**cis-Caffeic acid**

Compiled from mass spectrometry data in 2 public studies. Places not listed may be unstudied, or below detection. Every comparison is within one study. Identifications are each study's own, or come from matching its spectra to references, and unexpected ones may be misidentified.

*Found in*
• seedling (Arabidopsis thaliana) [1 study]
• feces (Homo sapiens) [1 study]

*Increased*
• ahp2,3,5 triple mutant vs wild type, without NaCl, in whole 11-day-old Arabidopsis thaliana seedlings grown on agar plates: 1.7-fold (n=3)
• arr1,10,12 triple mutant vs wild type, without NaCl, in whole 11-day-old Arabidopsis thaliana seedlings grown on agar plates: 1.5-fold (n=3)
• ahp2,3,5 triple mutant vs wild type, both 200 mM NaCl for 24 h, in whole 11-day-old Arabidopsis thaliana seedlings grown on agar plates: 2.1-fold (n=3)
• arr1,10,12 triple mutant vs wild type, both 200 mM NaCl for 24 h, in whole 11-day-old Arabidopsis thaliana seedlings grown on agar plates: 1.9-fold (n=3)

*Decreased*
• 200 mM NaCl (24 h) vs no NaCl, wild type, in whole 11-day-old Arabidopsis thaliana seedlings grown on agar plates: 1.6-fold (n=3)